**Lipids of young uninjured mouse kidney, positive-ion LC-MS/MS**

Whole kidneys from 8-week-old male C57BL/6J mice without surgery were extracted with a single-phase methanol–chloroform method and analysed by reverse-phase LC-MS/MS in positive ion mode. This mode captures neutral lipids such as triacylglycerols, cholesteryl esters and diacylglycerols, as well as lysophospholipids and acylcarnitines. These kidneys were young controls in a study of age and ischaemia-reperfusion injury.

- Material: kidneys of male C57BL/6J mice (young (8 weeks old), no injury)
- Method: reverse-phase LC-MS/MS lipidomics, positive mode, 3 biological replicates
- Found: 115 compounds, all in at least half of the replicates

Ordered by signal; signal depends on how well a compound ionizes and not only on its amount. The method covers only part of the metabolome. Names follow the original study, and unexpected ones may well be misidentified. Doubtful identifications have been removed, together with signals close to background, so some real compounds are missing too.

LPC 16:0; TG 16:0_18:1_18:2; LPC 18:0; TG 16:0_16:0_18:2; TG 16:0_18:2_18:2; TG 16:0_18:1_18:1; TG 18:1_18:1_18:2; TG 18:1_18:2_18:2; TG 16:0_16:0_18:1; TG 18:0_18:1_18:2; PC 16:1_18:2; SM 18:1;O2/24:2; TG 16:0_16:0_22:6; TG 16:0_16:1_18:2; TG 16:0_18:2_22:6; TG 16:0_18:1_22:6; TG 18:1_18:2_18:3; PC 40:5; PE 18:2_22:6; CE 18:2; PC 14:0_16:0; TG 14:0_16:0_18:1; TG 16:0_18:0_18:1; TG 16:0_16:0_16:0; TG 14:0_16:0_18:2; LPC 18:2; TG 18:0_18:1_18:1; TG 16:1_18:2_18:2; LPC 18:1; DG 18:0_20:4.
TG 18:1_18:2_22:6; PE 16:0_20:5; LPE 18:0; TG 16:0_18:2_22:5; TG 18:0_18:2_22:6; DG 16:0_22:6; CE 20:4; TG 18:2_18:2_22:6; TG 14:0_18:2_18:2; TG 16:0_16:0_18:0; LPC O-16:0; CE 18:1; LPC 22:6; CAR 16:0; DG 18:0_20:3; DG 16:0_18:2; DG 16:0_18:1; DG 16:0_16:0; PE 16:1_20:4; LPE 22:6; CE 22:6; PE O-40:8; LPE 16:0; TG 18:0_18:1_22:6; PC 40:6; TG 14:0_16:0_16:0; TG 18:2_18:2_18:3; LPE 20:4; TG 18:0_18:1_20:4; LPE 18:1.
PC 34:2; DG 18:0_18:2; CAR 18:1; DG 18:1_18:2; DG 18:0_22:6; TG 14:0_16:1_18:2; CAR 18:0; CE 20:5; SM 18:1;O2/18:1; TG 18:0_18:0_18:1; TG 14:0_16:0_16:1; PC 36:0; CAR 18:2; DG 18:2_18:2; LPC 20:4; CE 16:1; Cholesterol; CAR 20:4; SM 41:2;O2; DG 16:0_18:0; SHexCer 18:1;O2/22:0;O; DG 18:0_18:1; LPC 17:0; DG 16:0_20:4; TG 16:0_18:0_18:0; PE O-38:8; DG 18:1_22:6; DG 18:1_20:4; PE O-36:5; PI 36:1.
CE 16:0; LPC 20:1; LPC 20:3; CAR 14:0; PC 42:6; LPC O-18:1; CE 18:3; LPE 18:2; DG 16:0_16:1; CE 20:3; LPC O-18:0; LPC 16:1; Cer 18:0;O2/22:0; LPC 20:5; CAR 16:1; PE O-36:2; DG 18:2_20:4; LPC 22:5; DG 18:0_22:5; DG 16:1_18:2; DG 18:0_22:4; CE 18:0; LPC 14:0; CE 22:4; CE 20:2.

Lysophosphatidylcholines 16:0 and 18:0 and triacylglycerols built from 16:0, 18:1 and 18:2 chains lead the list. Cholesteryl esters, with CE 18:2 the most intense, and long-chain acylcarnitines are also detected. Ionization efficiency differs strongly between lipid classes, so the ranking is more informative within a class than between classes.